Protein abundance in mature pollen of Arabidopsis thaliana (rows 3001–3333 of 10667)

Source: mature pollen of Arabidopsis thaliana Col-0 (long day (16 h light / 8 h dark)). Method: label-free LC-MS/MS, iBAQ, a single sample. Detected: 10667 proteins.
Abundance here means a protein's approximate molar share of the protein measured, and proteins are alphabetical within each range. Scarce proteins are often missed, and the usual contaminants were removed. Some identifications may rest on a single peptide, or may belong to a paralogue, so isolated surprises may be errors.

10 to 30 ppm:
Symbol	Accession	Protein name
2MMP	O04529	Metalloendoproteinase 2-MMP
4CLL2	Q84P25	4-coumarate--CoA ligase-like 2
AATP2	P92935	ADP,ATP carrier protein 2, chloroplastic
ABCC2	Q42093	ABC transporter C family member 2
ABCI6	Q9CAF5	ABC transporter I family member 6, chloroplastic
ACBP1	Q9SM23	Acyl-CoA-binding domain-containing protein 1
ADNT1	O04619	Mitochondrial adenine nucleotide transporter ADNT1
AGL65	Q7X9I0	Agamous-like MADS-box protein AGL65
AHL8	Q9FIR1	AT-hook motif nuclear-localized protein 8
AIG2LB	Q9FIX1	AIG2-like protein B
AKHSDH2	O81852	Bifunctional aspartokinase/homoserine dehydrogenase 2, chloroplastic
ALY1	Q8L773	THO complex subunit 4A
APUM4	Q9SS47	Pumilio homolog 4
ARP4	Q84M92	Actin-related protein 4
ARPN	Q8LG89	Basic blue protein
ASA1	P32068	Anthranilate synthase alpha subunit 1, chloroplastic
At1g01800	AT1G01800	NAD(P)-binding Rossmann-fold superfamily protein
At1g03620	AT1G03620	At1g03620
At1g03680	O48737	Thioredoxin M1, chloroplastic
At1g05730	AT1G05730	FAM136A-like protein (DUF842)
At1g10310	Q9SY73	NADPH-dependent pterin aldehyde reductase
At1g11755	AT1G11755	ditrans,polycis-polyprenyl diphosphate synthase [(2E,6E)-farnesyldiphosphate specific]
At1g11905	AT1G11905	Endoplasmic reticulum transmembrane protein
At1g15060	AT1G15060	Alpha/beta hydrolase family protein
At1g15320	AT1G15320	Seed dormancy control protein
At1g18180	AT1G18180	3-oxo-5-alpha-steroid 4-dehydrogenase (DUF1295)
At1g19880	AT1G19880	Regulator of chromosome condensation (RCC1) family protein
At1g20760	AT1G20760	Uncharacterized protein At1g20760
At1g21065	AT1G21065	Uncharacterized protein At1g21065
At1g26300	AT1G26300	BSD domain-containing protein
At1g28540	AT1G28540	(thale cress) hypothetical protein
At1g29030	AT1G29030	Apoptosis inhibitory protein 5 (API5)
At1g35220	AT1G35220	FAM91 carboxy-terminus protein
At1g47840	Q9FZG4	Hexokinase-like 1 protein
At1g48610	Q94AD1	Putative DNA-binding protein At1g48610
At1g51540	AT1G51540	At1g51540
At1g51730	AT1G51730	Ubiquitin-conjugating enzyme family protein
At1g64850	AT1G64850	At1g64850/F13O11_15
At1g65000	AT1G65000	At1g65000
AT1G65540	AT1G65540	
AT1G67580	AT1G67580	
At1g69050	AT1G69050	At1g69050
At1g69980	AT1G69980	At1g69980
At1g70650	AT1G70650	Uncharacterized protein
At1g71350	AT1G71350	At1g71350
At1g74150	AT1G74150	Galactose oxidase/kelch repeat superfamily protein
At1g74530	AT1G74530	At1g74530
At1g77550	AT1G77550	At1g77550
At1g80890	AT1G80890	(thale cress) hypothetical protein
At2g03640	AT2G03640	At2g03640
At2g03820	AT2G03820	60S ribosomal export protein NMD3
At2g05830	Q9ZUG4	Methylthioribose-1-phosphate isomerase
At2g12462	AT2G12462	Sterile alpha motif (SAM) domain protein
At2g13290	AT2G13290	(thale cress) hypothetical protein
At2g18100	AT2G18100	Transmembrane/coiled-coil protein (DUF726)
At2g18330	AT2G18330	AAA-type ATPase family protein
At2g18990	O64628	Thioredoxin domain-containing protein 9 homolog
At2g19340	AT2G19340	Uncharacterized protein At2g19340
At2g19790	O82201	AP-4 complex subunit sigma
At2g20550	AT2G20550	AT2G20550 protein
At2g23890	AT2G23890	Uncharacterized protein At2g23890
At2g25910	AT2G25910	3'-5' exonuclease domain-containing protein / K homology domain-containing protein / KH domain-containing protein
At2g28360	AT2G28360	SIT4 phosphatase-associated family protein
At2g35790	AT2G35790	(thale cress) hypothetical protein
At2g35810	AT2G35810	Ureidoglycolate hydrolase
At2g37400	AT2G37400	Uncharacterized protein
At2g38710	Q9ZVJ2	Uncharacterized protein At2g38710
At2g40600	AT2G40600	Appr-1-p processing enzyme family protein
At2g44830	AT2G44830	non-specific serine/threonine protein kinase
At2g46320	AT2G46320	Mitochondrial substrate carrier family protein
At3g01328	AT3G01328	ECA1-like gametogenesis related family protein
At3g06410	Q9SQU4	Zinc finger CCCH domain-containing protein 34
At3g06660	AT3G06660	PAPA-1-like family protein / zinc finger (HIT type) family protein
At3g07450	AT3G07450	Bifunctional inhibitor/plant lipid transfer protein/seed storage helical domain-containing protein
At3g07470	AT3G07470	DUF538 family protein
At3g09550	AT3G09550	Ankyrin repeat family protein
At3g09890	AT3G09890	(thale cress) hypothetical protein
At3g13845	AT3G13845	(thale cress) hypothetical protein
At3g14560	AT3G14560	AT3g14560/MIE1_6
At3g19240	AT3G19240	Dem protein
At3g20200	AT3G20200	RING-type E3 ubiquitin transferase
At3g20720	AT3G20720	Amino-terminal region of chorein
At3g25150	AT3G25150	AT3g25150/MJL12_9
At3g42950	AT3G42950	Polygalacturonase
At3g45740	AT3G45740	Hydrolase family protein / HAD-superfamily protein
At3g47560	AT3G47560	Alpha/beta-Hydrolases superfamily protein
At3g48380	Q9STL8	Probable Ufm1-specific protease
At3g51100	AT3G51100	Altered inheritance of mitochondria protein
At3g52640/At3g52650	Q8GUM5	Nicastrin
At3g54680	AT3G54680	AT3g54680/T5N23_40
At3g55590	Q9M2S0	Probable mannose-1-phosphate guanylyltransferase 2
AT3G56750	AT3G56750	
At3g57580	Q6ICX6	F-box protein At3g57580
At3g58600	AT3G58600	Adaptin ear-binding coat-associated protein 1 NECAP-1
At3g59830	AT3G59830	non-specific serine/threonine protein kinase
At4g00390	O23063	Probable transcription factor At4g00390
At4g00560	AT4G00560	NAD(P)-binding Rossmann-fold superfamily protein
At4g09520	AT4G09520	Uncharacterized protein AT4g09520
AT4G12700	AT4G12700	
AT4G16060	AT4G16060	
At4g17210	O23564	Putative WEB family protein At4g17210
At4g21110	AT4G21110	AT4g21110/F7J7_50
At4g23530	AT4G23530	ROH1, putative (DUF793)
At4g25040	Q9M0L3	CASP-like protein 1F1
At4g25940	Q8VYT2	Putative clathrin assembly protein At4g25940
At4g26650	AT4G26650	HnRNP-like protein
At4g28300	AT4G28300	Formin-like protein (DUF1421)
At4g28480	AT4G28480	DNAJ heat shock family protein
At4g32105	AT4G32105	(thale cress) hypothetical protein
At4g33380	AT4G33380	Apple domain-containing protein
At4g33400	AT4G33400	Dem-like protein
At4g33625	AT4G33625	At4g33625
At4g35610	AT4G35610	Zinc finger (C2H2 type) family protein
At4g38370	AT4G38370	Phosphoglycerate mutase family protein
At5g01460	Q9M028	LIMR family protein At5g01460
At5g02430	AT5G02430	Transducin/WD40 repeat-like superfamily protein
At5g05570	AT5G05570	V-SNARE coiled-coil homology domain-containing protein
AT5G06260	AT5G06260	
At5g11070	AT5G11070	Uncharacterized protein At5g11070
At5g11900	AT5G11900	Translation machinery-associated protein 22
At5g14120	AT5G14120	(thale cress) hypothetical protein
At5g16120	AT5G16120	Serine aminopeptidase S33 domain-containing protein
At5g16210	AT5G16210	AT5g16210/T21H19_130
At5g18200	Q9FK51	ADP-glucose phosphorylase
At5g18420	AT5G18420	CCR4-NOT transcription complex subunit 11
At5g20160	AT5G20160	H/ACA ribonucleoprotein complex subunit 2
At5g24880	AT5G24880	Chromo domain cec-like protein
At5g27410	Q9ASR4	Branched-chain-amino-acid aminotransferase-like protein 2
At5g28040	F4K5T4	Probable transcription factor At5g28040
At5g35680	AT5G35680	Eukaryotic translation initiation factor 4C
At5g38640	AT5G38640	Translation initiation factor eIF2B subunit delta
At5g40190	AT5G40190	RNA ligase/cyclic nucleotide phosphodiesterase family protein
At5g42170/At5g42160	Q9FHW9	GDSL esterase/lipase At5g42170
AT5G43460	AT5G43460	
AT5G47620	AT5G47620	
At5g49555	AT5G49555	Pyridine nucleotide-disulfide oxidoreductase domain-containing protein 2
AT5G50650	AT5G50650	
At5g53330	AT5G53330	(thale cress) hypothetical protein
At5g54830	Q9FFU6	Cytochrome b561, DM13 and DOMON domain-containing protein At5g54830
At5g55610	AT5G55610	Isopentenyl-diphosphate delta-isomerase
At5g57000	AT5G57000	Uncharacterized protein At5g57000
At5g58190	AT5G58190	YTH domain-containing family protein
At5g58730	Q93Z01	Inositol 3-kinase
AT5G58740	AT5G58740	
At5g67460	AT5G67460	glucan endo-1,3-beta-D-glucosidase
At5g67610	AT5G67610	Transmembrane protein (DUF2215)
ATA7	F4JL89	Protein ARABIDOPSIS THALIANA ANTHER 7
ATG3	Q0WWQ1	Autophagy-related protein 3
ATG8A	Q8LEM4	Autophagy-related protein 8a
ATR2	Q9SUM3	NADPH--cytochrome P450 reductase 2
ATTI6	O22869	Defensin-like protein 197
AVT1D	Q8GYS4	Amino acid transporter AVT1D
B'THETA	Q8LF36	Serine/threonine protein phosphatase 2A 57 kDa regulatory subunit B' theta isoform
B3GALT14	Q8L7M1	Probable beta-1,3-galactosyltransferase 14
BAG4	Q8RX71	BAG family molecular chaperone regulator 4
BCHC2	F4IG73	BEACH domain-containing protein C2
BGLU42	Q9FIW4	Beta-glucosidase 42
BIP3	Q8H1B3	Heat shock 70 kDa protein BIP3
BOLA1	Q682I1	Protein BOLA1, chloroplastic
BOLA2	Q9FIC3	Protein BOLA2
BOLA4	Q9LF68	Protein BOLA4, chloroplastic/mitochondrial
BRR2A	Q9SYP1	DExH-box ATP-dependent RNA helicase DExH12
BXL4	Q9FLG1	Beta-D-xylosidase 4
CB5-A	Q9FDW8	Cytochrome b5 isoform A
CDA1	O65896	Cytidine deaminase 1
CFIS2	Q8GXS3	Pre-mRNA cleavage factor Im 25 kDa subunit 2
CGS1	P55217	Cystathionine gamma-synthase 1, chloroplastic
CIA1	O80990	Protein CIA1
CKL12	Q8VYK9	Casein kinase 1-like protein 12
CKL2	Q9CAI5	Casein kinase 1-like protein 2
COAE	Q9ZQH0	Dephospho-CoA kinase
COV1	F4IUE7	Protein CONTINUOUS VASCULAR RING 1
CPK26	Q9SZM3	Calcium-dependent protein kinase 26
CPX1	Q9LR75	Coproporphyrinogen-III oxidase 1, chloroplastic
CRRSP34	Q9LRK3	Cysteine-rich repeat secretory protein 34
CSN4	Q8L5U0	COP9 signalosome complex subunit 4
CSP1	O65639	Cold shock protein 1
CYCT1-4	Q8GYM6	Cyclin-T1-4
CYP18-1	Q9LPC7	Peptidyl-prolyl cis-trans isomerase CYP18-1
CYP75B1	Q9SD85	Flavonoid 3'-monooxygenase
DDB1A	Q9M0V3	DNA damage-binding protein 1a
DEGP7	Q8RY22	Protease Do-like 7
DPMS1	Q9LM93	Dolichol-phosphate mannosyltransferase subunit 1
DTX29	Q38956	Protein DETOXIFICATION 29
DTX34	F4JH46	Protein DETOXIFICATION 34
EIF3B-2	AT5G25780	
ELM1	Q93YN4	Mitochondrial fission protein ELM1
EPSIN2	Q67YI9	Clathrin interactor EPSIN 2
ERDJ2B	F4JIN3	DnaJ protein ERDJ2B
ERF1-3	P35614	Eukaryotic peptide chain release factor subunit 1-3
EXA1	Q9FMM3	Protein ESSENTIAL FOR POTEXVIRUS ACCUMULATION 1
FACE1	Q8RX88	CAAX prenyl protease 1 homolog
FH13	Q9LVN1	Formin-like protein 13
FIGL1	F4JEX5	ATPase family AAA domain-containing protein FIGL1
FLK	Q9SR13	Flowering locus K homology domain
FOLB2	Q9FM54	Dihydroneopterin aldolase 2
GAE4	O22141	UDP-glucuronate 4-epimerase 4
GAPC2	Q9FX54	Glyceraldehyde-3-phosphate dehydrogenase GAPC2, cytosolic
GAUT13	Q0WV13	Probable galacturonosyltransferase 13
GAUT4	Q93ZX7	Probable galacturonosyltransferase 4
GAUT5	Q8RXE1	Probable galacturonosyltransferase 5
GET3B	A1L4Y1	ATPase GET3B
GINT1	Q84WB7	Glucosamine inositolphosphorylceramide transferase 1
GLU2	Q9T0P4	Ferredoxin-dependent glutamate synthase 2, chloroplastic
gpmA2	F4I8M8	2,3-bisphosphoglycerate-dependent phosphoglycerate mutase 2
GSTU19	Q9ZRW8	Glutathione S-transferase U19
HAG2	Q9FJT8	Histone acetyltransferase type B catalytic subunit
HDA5	Q8RX28	Histone deacetylase 5
HDT3	Q9LZR5	Histone deacetylase HDT3
HIT4	A2RVJ8	Protein HEAT INTOLERANT 4
HMGCL	O81027	Hydroxymethylglutaryl-CoA lyase, mitochondrial
HSP70-7	Q9LTX9	Heat shock 70 kDa protein 7, chloroplastic
HTH	Q9S746	Protein HOTHEAD
ILL4	O04373	IAA-amino acid hydrolase ILR1-like 4
IMP1B	Q84VZ6	Mitochondrial ATP-independent inner membrane protease subunit 2
ISA3	Q9M0S5	Isoamylase 3, chloroplastic
KAPP	P46014	Protein phosphatase 2C 70
KEA2	O65272	K(+) efflux antiporter 2, chloroplastic
KINB2	Q9SCY5	SNF1-related protein kinase regulatory subunit beta-2
LESV	Q5EAH9	Protein LIKE EARLY STARVATION, chloroplastic
LGALDH	O81884	L-galactose dehydrogenase
LIP5	Q9SZ15	Protein HOMOLOG OF MAMMALIAN LYST-INTERACTING PROTEIN 5
LOG2	Q9S752	Probable E3 ubiquitin-protein ligase LOG2
LPAT3	Q9SYC8	1-acyl-sn-glycerol-3-phosphate acyltransferase 3
LRX3	Q9T0K5	Leucine-rich repeat extensin-like protein 3
MCU2	Q8VYR0	Calcium uniporter protein 2, mitochondrial
MDAR4	Q9LK94	Monodehydroascorbate reductase 4, peroxisomal
MEMB11	Q9SJL6	Membrin-11
MFDX1	Q9M0V0	Adrenodoxin-like protein 1, mitochondrial
MFDX2	Q8S904	Adrenodoxin-like protein 2, mitochondrial
MIND1	Q9MBA2	Septum site-determining protein minD homolog, chloroplastic
MOR1	Q94FN2	Protein MOR1
MOS1	Q9SB63	Protein MODIFIER OF SNC1 1
MOS11	Q9LZ08	Protein MODIFIER OF SNC1 11
MPK9	Q9LV37	Mitogen-activated protein kinase 9
MRSA2	Q9LY15	Peptide methionine sulfoxide reductase A2
MSI2	O22468	WD-40 repeat-containing protein MSI2
MTACP1	P53665	Acyl carrier protein 1, mitochondrial
MTN2	Q7XA67	5'-methylthioadenosine/S-adenosylhomocysteine nucleosidase
NAA25	F4KEY9	N-terminal acetyltransferase B complex auxiliary subunit NAA25
NAP1;3	Q94K07	Nucleosome assembly protein 1;3
NDPK2	O64903	Nucleoside diphosphate kinase II, chloroplastic
NLP3	Q8RUF8	Omega-amidase, chloroplastic
NPF2.8	Q3E8X3	Protein NRT1/ PTR FAMILY 2.8
NUDT9	Q8VYR2	Nudix hydrolase 9
OEP24B	Q8H0Y1	Outer envelope pore protein 24B, chloroplastic
OFUT1	Q8W486	O-fucosyltransferase 1
OPT9	Q9FJD2	Oligopeptide transporter 9
OSCA1.7	Q9SY14	Hyperosmolality-gated Ca2+ permeable channel 1.7
OTU4	Q8LBZ4	OVARIAN TUMOR DOMAIN-containing deubiquitinating enzyme 4
PAB7	Q9ZQA8	Polyadenylate-binding protein 7
PABN2	Q9FJN9	Polyadenylate-binding protein 2
PAO4	Q8H191	Probable polyamine oxidase 4
PAP7	Q8S341	Purple acid phosphatase 7
PBB2	Q7DLS1	Proteasome subunit beta type-7-B
PERK11	Q9SGY7	Putative proline-rich receptor-like protein kinase PERK11
PERK6	Q9LS95	Putative proline-rich receptor-like protein kinase PERK6
PEX19-1	Q9SRQ3	Peroxisome biogenesis protein 19-1
PFD3	P57741	Prefoldin subunit 3
PHF1	Q8GYE0	SEC12-like protein 1
PHT1-6	Q9ZWT3	Probable inorganic phosphate transporter 1-6
PIP5K4	Q9M1K2	Phosphatidylinositol 4-phosphate 5-kinase 4
PLA1	F4HX15	Phospholipase A I
PME21	Q8GX86	Probable pectinesterase/pectinesterase inhibitor 21
POT3	Q9FE38	Potassium transporter 3
PP16-1	Q9M2T2	16 kDa phloem protein 1
PP2C38	Q9LHJ9	Probable protein phosphatase 2C 38
PRP39-1	Q93ZR3	Pre-mRNA-processing factor 39-1
PRP8A	Q9SSD2	Pre-mRNA-processing-splicing factor 8A
PRS5	O64888	Ribose-phosphate pyrophosphokinase 5, chloroplastic
PUB1	Q9LF41	Probable ubiquitin conjugation factor E4
PUX13	Q9C5G7	Plant UBX domain-containing protein 13
PUX5	Q7Y175	Plant UBX domain-containing protein 5
RABA1I	Q9S810	Ras-related protein RABA1i
RABF2A	P31582	Ras-related protein RABF2a
RABH1A	Q9LV79	Ras-related protein RABH1a
RAD52-1	Q9FVV7	DNA repair RAD52-like protein 1, mitochondrial
RCE1	Q9SDY5	NEDD8-conjugating enzyme Ubc12
RCE2	Q9ZU75	Probable NEDD8-conjugating enzyme Ubc12-like
RD19C	Q9SUL1	Probable cysteine protease RD19C
RE	B9DFK5	Protein RETICULATA, chloroplastic
REIL1	Q8H1G5	Cytoplasmic 60S subunit biogenesis factor REI1 homolog 1
RER3	Q9C9Z2	Protein RETICULATA-RELATED 3, chloroplastic
RH30	Q8W4R3	DEAD-box ATP-dependent RNA helicase 30
RIC5	F4J424	CRIB domain-containing protein RIC5
RIN1	Q9FMR9	RuvB-like protein 1
RPA2A	Q9ZQ19	Replication protein A 32 kDa subunit A
RPL13AC	Q9SVR0	Large ribosomal subunit protein uL13x
RPS21B	Q9M337	Small ribosomal subunit protein eS21z
RPS25D	Q8GYL5	Small ribosomal subunit protein eS25x
RPS2D	Q9SCM3	Small ribosomal subunit protein uS5w
RRA3	Q9LN62	Arabinosyltransferase RRA3
RS41	P92966	Serine/arginine-rich splicing factor RS41
SAT5	Q42538	Serine acetyltransferase 5
SCPL25	Q8L9Y0	Serine carboxypeptidase-like 25
SCPL48	Q56WF8	Serine carboxypeptidase-like 48
SEC23A	Q84WV4	Protein transport protein SEC23 A
SKS2	Q9FHN6	Monocopper oxidase-like protein SKS2
SNX2A	Q8L5Z7	Sorting nexin 2A
SP1L4	Q9LF22	Protein SPIRAL1-like 4
SQD1	O48917	UDP-sulfoquinovose synthase, chloroplastic
SQS1	P53799	Squalene synthase 1
STR17	F4IPI4	Rhodanese-like domain-containing protein 17
SWEET5	Q9FM10	Bidirectional sugar transporter SWEET5
SWI2	F4I2H2	Switch 2
SYP31	Q9FFK1	Syntaxin-31
SYP51	Q9SA23	Syntaxin-51
SYT1	Q9SKR2	Synaptotagmin-1
SYT5	Q8L706	Synaptotagmin-5
TIC22L	F4J469	Protein TIC 22-like, chloroplastic
TIP41L	Q8VXY4	TIP41-like protein
TOL8	Q9C9Y1	TOM1-like protein 8
TOM2AH1	Q9SVU4	Tetraspanin-20
TOM9-2	Q9FNC9	Mitochondrial import receptor subunit TOM9-2
TPC1	Q94KI8	Two pore calcium channel protein 1
TPR4	Q27GK7	Topless-related protein 4
TPS8	Q0WUI9	Probable alpha,alpha-trehalose-phosphate synthase [UDP-forming] 8
TRM82	AT1G03110	
TUBB7	P29515	Tubulin beta-7 chain
TYRDC	Q9M0G4	Tyrosine decarboxylase 2
UBC23	Q9ZVX1	Probable ubiquitin-conjugating enzyme E2 23
UBP10	Q9ZSB5	Ubiquitin carboxyl-terminal hydrolase 10
UGT71B1	Q9LSY9	UDP-glycosyltransferase 71B1
VCL1	Q93VQ0	Protein VACUOLELESS1
VHA-d1	Q9LJI5	V-type proton ATPase subunit d1
VPS18	F4IDS7	Vacuolar sorting protein 18
VPS2.1	Q9SKI2	Vacuolar protein sorting-associated protein 2 homolog 1
VPS45	O49048	Vacuolar protein sorting-associated protein 45 homolog
WBC30	Q9SJK6	Putative white-brown complex homolog protein 30
WEB1	O48724	Protein WEAK CHLOROPLAST MOVEMENT UNDER BLUE LIGHT 1
WEL2	Q9C638	Protein WEAK CHLOROPLAST MOVEMENT UNDER BLUE LIGHT-like 2
WIN1	Q9M8M7	Acetylornithine aminotransferase, chloroplastic/mitochondrial
ZRK2	Q9SVY6	Non-functional pseudokinase ZRK2